Title: Membrane lipids of cultured Fusobacterium varium ATCC 8501 (negative-mode LC-MS/MS)

Fusobacterium varium is an anaerobic gut bacterium related to F. nucleatum. Its membranes were isolated from cultured cells by sonication and ultracentrifugation, then extracted with methyl tert-butyl ether and methanol. Lipids were measured by targeted MRM mass spectrometry in negative ion mode. The work was part of a study of a peptide designed to selectively target Fusobacterium, and lipid identities are assigned from retention time and ion transitions.

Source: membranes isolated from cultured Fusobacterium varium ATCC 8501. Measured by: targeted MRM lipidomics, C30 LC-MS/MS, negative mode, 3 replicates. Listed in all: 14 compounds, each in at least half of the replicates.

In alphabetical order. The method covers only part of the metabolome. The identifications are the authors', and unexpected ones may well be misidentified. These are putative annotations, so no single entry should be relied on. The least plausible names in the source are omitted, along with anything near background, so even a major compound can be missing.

FA 16:1
FA 18:1
LPG 16:0
LPG 16:1
Myristic acid
PA 16:0_16:1
PA 16:0_18:1
Palmitic acid
PE 14:0_16:0
PE 16:0_16:1
PE 16:1_16:1
PG 14:0_16:0
PG 14:0_16:1
Stearic acid

The phospholipids include phosphatidylethanolamine, phosphatidylglycerol, lyso-phosphatidylglycerol and phosphatidic acid. Their chains are mainly 14:0, 16:0, 16:1 and 18:1.